== 2-Nonenal ==

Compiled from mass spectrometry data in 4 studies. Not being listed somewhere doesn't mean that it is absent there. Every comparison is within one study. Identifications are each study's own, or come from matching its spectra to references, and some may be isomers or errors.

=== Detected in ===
fruit (Cucumis melo) [1 study]
bud (Lycium barbarum) [1 study]
longissimus dorsi muscle (Oryctolagus cuniculus) [1 study]
berry (Vitis vinifera) [1 study]